**Small molecules in serum of female NOD mice given fecal microbiota from control-diet donors (positive ion mode)**

Non-obese diabetic (NOD) mice develop autoimmune diabetes spontaneously. Here, females were treated with broad-spectrum antibiotics and then given fecal microbiota from donors on a standard semi-purified diet, and they remained on that diet. Their serum was analysed by widely targeted LC-MS/MS using multiple reaction monitoring of a predefined metabolite panel. This page covers compounds detected as positive ions, such as amino acids, acylcarnitines, lysophospholipids and dipeptides.

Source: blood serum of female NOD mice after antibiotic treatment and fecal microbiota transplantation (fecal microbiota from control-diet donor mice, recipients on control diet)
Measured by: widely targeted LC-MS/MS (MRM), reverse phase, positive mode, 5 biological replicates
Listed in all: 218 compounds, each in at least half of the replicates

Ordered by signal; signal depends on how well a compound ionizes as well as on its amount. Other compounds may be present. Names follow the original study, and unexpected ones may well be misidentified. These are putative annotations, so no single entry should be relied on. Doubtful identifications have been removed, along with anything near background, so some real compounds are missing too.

| Rank | Name |
| --- | --- |
| 1 | Leucine |
| 2 | Phenylalanine |
| 3 | LPC 20:4 |
| 4 | CAR 2:0 |
| 5 | LPC 22:6 |
| 6 | LPC 16:1 |
| 7 | myo-Inositol |
| 8 | Valine |
| 9 | Choline |
| 10 | LPC 20:3 |
| 11 | Tyrosine |
| 12 | CAR 4:0 |
| 13 | Isoleucine |
| 14 | LPC 17:0 |
| 15 | LPC 16:0 |
| 16 | Lysine |
| 17 | Tryptophan |
| 18 | LPC O-16:0 |
| 19 | LPC 15:0 |
| 20 | Proline |
| 21 | Nicotinamide |
| 22 | CAR 3:0 |
| 23 | Betaine |
| 24 | LPC 20:5 |
| 25 | LPC 22:5 |
| 26 | CAR 5:0 |
| 27 | Pyroglutamic acid |
| 28 | CAR 16:0 |
| 29 | LPC 18:2 |
| 30 | Serotonin |
| 31 | LPC 14:0 |
| 32 | LPE P-16:0 |
| 33 | CAR 18:1 |
| 34 | Glu-Leu |
| 35 | LPC 20:1 |
| 36 | Histidine |
| 37 | LPC 17:1 |
| 38 | Phenylacetylglycine |
| 39 | N1-Methyl-4-pyridone-3-carboxamide |
| 40 | gamma-Glu-Phe |
| 41 | LPC 20:2 |
| 42 | CAR 6:0 |
| 43 | CAR 4:0;OH |
| 44 | Indole-3-carboxaldehyde |
| 45 | LPC 18:0 |
| 46 | CAR 14:0 |
| 47 | CAR 14:1 |
| 48 | LPC 18:3 |
| 49 | CAR 18:2 |
| 50 | Methionine |
| 51 | Corticosterone |
| 52 | CAR 16:1 |
| 53 | N4-Acetylcytidine |
| 54 | 5'-Methylthioadenosine |
| 55 | S1P 18:1;O2 |
| 56 | LPE P-18:1 |
| 57 | Ornithine |
| 58 | Biotin |
| 59 | LPC 18:1 |
| 60 | CAR 12:0 |
| 61 | LPC O-16:1 |
| 62 | N1-Methyl-2-pyridone-5-carboxamide |
| 63 | CAR 18:0 |
| 64 | Uric acid |
| 65 | CAR 8:0 |
| 66 | CAR 10:0 |
| 67 | Citrulline |
| 68 | 7-Methylguanosine or 1-Methylguanosine |
| 69 | CAR 14:2 |
| 70 | LPC 22:4 |
| 71 | Uracil |
| 72 | Cholesterol |
| 73 | Oleamide |
| 74 | 2-Methylbutyrylglycine |
| 75 | Adenosine |
| 76 | 1-Methylguanine |
| 77 | CAR 10:1 |
| 78 | Xanthosine |
| 79 | Imidazolepropionic acid |
| 80 | Ascorbic acid |
| 81 | Alanine |
| 82 | Ile-Ser |
| 83 | Kynurenic acid |
| 84 | 4-Acetamidobutanoic acid |
| 85 | Ala-Pro |
| 86 | MG 16:0 |
| 87 | Stachydrine |
| 88 | Ala-Phe |
| 89 | Thymidine |
| 90 | Cytidine |
| 91 | 4-Guanidinobutanoic acid or Acetylcholine |
| 92 | Adenine |
| 93 | N6-Acetyllysine |
| 94 | Urocanic acid |
| 95 | 1-Methylhistidine |
| 96 | N6,N6,N6-Trimethyllysine |
| 97 | Spermidine |
| 98 | Pyridoxal |
| 99 | Serine |
| 100 | Gly-Phe |
| 101 | Phe-Gly |
| 102 | Lys-Ala or Ala-Lys |
| 103 | N2,N2-Dimethylguanosine |
| 104 | Histamine |
| 105 | 3-Methylhistidine |
| 106 | Indole-3-acetic acid |
| 107 | 5-Methyluridine |
| 108 | Glu-Met |
| 109 | SDMA |
| 110 | Glu-Tyr |
| 111 | 1-Methylinosine |
| 112 | Gly-Val |
| 113 | Phe-Ala |
| 114 | N-Acetylaspartic acid |
| 115 | 4-Pyridoxic acid |
| 116 | Thiamine |
| 117 | CAR 12:1 |
| 118 | Gly-Lys or Lys-Gly |
| 119 | Nicotinic acid |
| 120 | Glu-Gly |
| 121 | Methylguanidine |
| 122 | LPC 20:0 |
| 123 | Gln-Gly |
| 124 | Gly-Leu |
| 125 | Asn-Ile |
| 126 | Aspartic acid |
| 127 | N-Acetylglutamine |
| 128 | Riboflavin |
| 129 | Palmitoylethanolamide |
| 130 | 1-Methylhistamine |
| 131 | N-Acetylarginine |
| 132 | Homocitrulline |
| 133 | Ile-Ile |
| 134 | Ergothioneine |
| 135 | Putrescine |
| 136 | Homocysteine |
| 137 | Ile-Asn or Leu-Asn |
| 138 | Lys-Ser |
| 139 | Desaminotyrosine |
| 140 | Urea |
| 141 | Met-Glu |
| 142 | 5-Methylcytidine |
| 143 | Pro-Ala |
| 144 | Trigonelline |
| 145 | 11-Dehydrocorticosterone |
| 146 | Leu-Gly |
| 147 | MG 18:2 |
| 148 | Asp-Ile |
| 149 | 1-Methyladenosine or N6-Methyladenosine |
| 150 | Gly-His |
| 151 | Pro-Leu |
| 152 | Gly-Ile |
| 153 | Nicotinuric acid |
| 154 | Guanosine |
| 155 | Phe-Pro |
| 156 | LPE 15:0 |
| 157 | GABA |
| 158 | Leu-Glu or Glu-Ile |
| 159 | Ile-Leu or Leu-Leu |
| 160 | Pro-Hyp |
| 161 | MG 20:4 |
| 162 | MG 22:6 |
| 163 | Creatinine |
| 164 | Ala-His |
| 165 | Asn-Met |
| 166 | Gly-Tyr |
| 167 | Phe-Ile |
| 168 | Hypoxanthine |
| 169 | Oleoyl ethanolamide |
| 170 | Ile-Met |
| 171 | Picolinic acid |
| 172 | Phe-Val |
| 173 | Asp-Phe |
| 174 | Glu-Phe |
| 175 | Leu-Met |
| 176 | Linoleoyl ethanolamide |
| 177 | 1-Methyladenine |
| 178 | Leu-Thr or Ile-Thr |
| 179 | Leu-Val |
| 180 | Xanthurenic acid |
| 181 | Lys-Ile |
| 182 | Leu-Ala |
| 183 | Guanidoacetic acid |
| 184 | Glycine |
| 185 | Dimethylarginine |
| 186 | 5-Aminopentanoic acid |
| 187 | Glu-His |
| 188 | Pro-Phe |
| 189 | 5-Hydroxylysine |
| 190 | Cystine |
| 191 | Val-Leu |
| 192 | Ala-Arg |
| 193 | Ile-Lys |
| 194 | Carnosine |
| 195 | Arg-Met |
| 196 | Phe-Leu |
| 197 | S-Adenosylhomocysteine |
| 198 | Gly-Thr |
| 199 | Ala-Ala |
| 200 | Ile-Gln |
| 201 | Lys-Asp or Asp-Lys |
| 202 | Lys-Leu |
| 203 | Lys-Val |
| 204 | Asp-Arg |
| 205 | 2'-Deoxyinosine |
| 206 | Arg-Glu |
| 207 | Glycerophosphocholine |
| 208 | Ala-Val |
| 209 | N-Acetylglucosamine |
| 210 | Arg-Ile |
| 211 | MG 18:1 |
| 212 | N1,N8-Diacetylspermidine |
| 213 | Lys-Phe |
| 214 | Glutathione |
| 215 | Pro-Ile |
| 216 | Ile-Arg |
| 217 | Guanine |
| 218 | Gln-Phe |

Leucine and phenylalanine lead the list. Polyunsaturated lysophosphatidylcholines (LPC 20:4, LPC 22:6) and short-chain acylcarnitines (CAR 2:0, CAR 4:0, CAR 3:0) are also prominent. Corticosterone, the main glucocorticoid in rodents, is detected.